Metabolites in axolotl forelimb early blastema (14 days after amputation) versus intact forelimb

Juvenile axolotls (Ambystoma mexicanum) had the right forelimb amputated mid-zeugopod, and the distal-most millimetre of tissue was collected 14 days later, when an early blastema of dedifferentiated progenitor cells has formed. The comparison is the same distal millimetre of intact forelimbs. Metabolites were extracted in acidified methanol-water and surveyed by untargeted reverse-phase LC-MS, with names assigned by database matching.

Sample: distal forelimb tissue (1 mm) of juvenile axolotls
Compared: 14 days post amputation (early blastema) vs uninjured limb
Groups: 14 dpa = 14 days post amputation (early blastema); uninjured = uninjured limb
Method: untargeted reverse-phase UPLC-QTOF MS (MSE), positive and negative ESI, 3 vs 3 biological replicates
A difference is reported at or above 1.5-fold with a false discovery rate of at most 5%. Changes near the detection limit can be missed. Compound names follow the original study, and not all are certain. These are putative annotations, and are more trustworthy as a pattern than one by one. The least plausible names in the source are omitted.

Of 9 compounds compared, none was higher and 2 lower in “14 dpa” than in “uninjured”.

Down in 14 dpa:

| Name | Fold | Replicates agreeing | q |
| --- | --- | --- | --- |
| Phosphate | 4.6-fold | 3/3 | 0.01 |
| Deoxycytidine | 3.8-fold | 3/3 | 0.01 |

Inorganic phosphate and deoxycytidine are both lower in the early blastema than in the intact limb. The two samples differ in tissue makeup: the intact distal limb contains mature skin, muscle and skeletal elements, while the blastema is mostly undifferentiated mesenchyme under a wound epidermis. Part of any difference may therefore reflect cell-type composition rather than metabolic reprogramming within cells.